Title: Metabolite differences between arr1 arr10 arr12 and wild-type Arabidopsis seedlings under 200 mM NaCl

The arr1 arr10 arr12 triple mutant lacks three type-B response regulators, the transcription factors that carry out cytokinin responses, and is almost completely defective in cytokinin signalling. Mutant and wild-type (Col-0) seedlings were grown for 10 days on sucrose-containing MS agar, then moved to sucrose-free medium with 200 mM NaCl for 24 hours. Whole seedlings were profiled by GC-MS.

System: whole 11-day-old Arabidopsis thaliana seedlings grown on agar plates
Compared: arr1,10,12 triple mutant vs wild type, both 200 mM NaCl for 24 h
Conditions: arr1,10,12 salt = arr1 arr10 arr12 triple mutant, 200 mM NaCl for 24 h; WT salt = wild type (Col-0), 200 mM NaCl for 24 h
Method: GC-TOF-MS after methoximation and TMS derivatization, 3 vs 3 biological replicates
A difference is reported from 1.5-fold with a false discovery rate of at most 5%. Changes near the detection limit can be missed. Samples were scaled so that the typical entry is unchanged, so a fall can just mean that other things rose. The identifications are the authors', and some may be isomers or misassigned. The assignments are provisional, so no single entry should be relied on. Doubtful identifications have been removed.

Of 82 compounds tested, 13 were higher and 8 lower in “arr1,10,12 salt” than in “WT salt”.

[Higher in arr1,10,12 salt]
Isomaltose; 26x, 3/3 agree
Asparagine; 13x, 3/3 agree
Glutamine; 8.7x, 3/3 agree
Glycerol 3-phosphate; 5.8x, 3/3 agree
myo-Inositol; 2.5x, 3/3 agree
Histidine; 2.5x, 3/3 agree
Glucose; 2.3x, 3/3 agree
Trehalose; 2.3x, 3/3 agree
Galactinol; 2.2x, 3/3 agree
Threonic acid; 2.2x, 3/3 agree
cis-Caffeic acid; 1.9x, 3/3 agree
Benzoic acid; 1.7x, 3/3 agree
Putrescine; 1.5x, 3/3 agree

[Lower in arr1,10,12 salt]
Ribose; 35x, 3/3 agree
cis-Aconitic acid; 3.8x, 3/3 agree
2-Oxoglutaric acid; 3.8x, 3/3 agree
Homoserine; 3.4x, 3/3 agree
Citric acid; 2.2x, 3/3 agree
Maltose; 2.1x, 3/3 agree
Isocitric acid; 1.7x, 3/3 agree
Fumaric acid; 1.5x, 3/3 agree

Isomaltose, asparagine and glutamine are higher in the salt-treated mutant, as are trehalose, galactinol and myo-inositol. Ribose is lower, as are the tricarboxylic acid cycle intermediates cis-aconitic, 2-oxoglutaric, citric and isocitric acid.